# Lipids in human latent fingerprint residue imaged by cryo-OrbiSIMS

Latent fingerprints from male and female volunteers were deposited on silicon wafers and imaged under cryogenic conditions by OrbiSIMS, a high-mass-resolution secondary ion mass spectrometry method. Fingerprint residue is a mix of eccrine sweat and sebum spread from the face and hair onto the fingertips. Sebum is rich in triacylglycerols and free fatty acids.

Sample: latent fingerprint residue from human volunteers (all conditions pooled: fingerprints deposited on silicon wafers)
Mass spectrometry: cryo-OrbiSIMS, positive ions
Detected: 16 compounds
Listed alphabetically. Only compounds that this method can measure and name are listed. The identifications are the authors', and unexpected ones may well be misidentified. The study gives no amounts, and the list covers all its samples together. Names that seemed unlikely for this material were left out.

FA 16:1
FA 18:1
Palmitic acid
TG 45:0
TG 45:1
TG 46:0
TG 46:1
TG 47:0
TG 47:1
TG 48:0
TG 48:1
TG 48:2
TG 49:1
TG 50:1
TG 50:2
TG 52:2

The assignments are free fatty acids (palmitic, 16:1 and 18:1) and triacylglycerols with 45 to 52 total acyl carbons. Several of these triacylglycerols have odd total chain lengths, as expected from the branched and odd-chain fatty acids made by human sebaceous glands. Names were assigned by exact mass.